Title: Small molecules in cow milk whey after 3 hours of kefir grain fermentation

Kefir grains, a polysaccharide matrix that houses a community of lactic and acetic acid bacteria and yeasts, were added to UHT cow milk and incubated at 25 °C without shaking. After 3 hours the liquid was sampled, whey was separated by centrifugation and extracted with hot water, and small molecules were measured by flow-injection time-of-flight mass spectrometry in negative mode. Annotations rest on accurate mass only, so isomers are reported together.

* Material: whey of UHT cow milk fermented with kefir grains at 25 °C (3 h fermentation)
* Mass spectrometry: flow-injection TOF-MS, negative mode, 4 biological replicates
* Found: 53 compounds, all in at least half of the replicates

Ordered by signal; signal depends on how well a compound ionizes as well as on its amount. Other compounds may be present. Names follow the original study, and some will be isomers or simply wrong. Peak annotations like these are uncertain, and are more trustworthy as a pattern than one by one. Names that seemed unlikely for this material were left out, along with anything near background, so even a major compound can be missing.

rank	compound
1	Hexose phosphate
2	Hexose
3	Hippuric acid
4	cis-Aconitic acid or Dehydroascorbic acid
5	Uracil
6	Orotic acid
7	Malic acid or 3-Dehydrothreonic acid
8	3-Methyl-2-oxobutanoic acid or 5-Oxopentanoic acid
9	Succinic acid or Methylmalonic acid
10	Glycerophosphoethanolamine
11	Uric acid
12	Acetic acid or Glycolaldehyde
13	N-Acetylneuraminic acid
14	Pantothenic acid
15	Diacetyl or Succinic semialdehyde
16	Biotin
17	Myristic acid
18	Lauric acid
19	Pyroglutamic acid
20	Pyruvic acid or 3-Oxopropanoic acid
21	Creatinine
22	Octanoic acid or Valproic acid
23	Leucine or Isoleucine
24	Glycerol 3-phosphate
25	Benzoic acid
26	Tyrosine
27	Dihydroxyacetone phosphate or Glyceraldehyde 3-phosphate
28	Valine or Betaine
29	Mannitol or Sorbitol or Galactitol
30	2-Phosphoglyceric acid or 3-Phosphoglyceric acid
31	Proline or 3-Acetamidopropanal
32	Taurine
33	Phenylalanine
34	Palmitoleic acid
35	2-Oxoglutaric acid
36	4-Methyl-2-oxopentanoic acid or 3-Methyl-2-oxopentanoic acid
37	N-Acetylhexosamine
38	Aspartic acid
39	Glutamine
40	Tryptophan
41	Histidine
42	Butyric acid or Acetoin
43	Phosphoserine
44	Nicotinic acid or Isonicotinic acid
45	Methionine
46	AMP or dGMP or 3'-AMP
47	Xanthine
48	Alanine or beta-Alanine or Sarcosine
49	Fructoselysine
50	Threonine or Homoserine or Allothreonine
51	Glycine
52	Arachidonic acid
53	FA 20:3

Early in fermentation the whey still looks much like milk, with sugar-related ions, hippuric acid, orotic acid and uracil among the strongest signals. Succinic acid (or its isomer methylmalonic acid) is already among the prominent ions at this stage.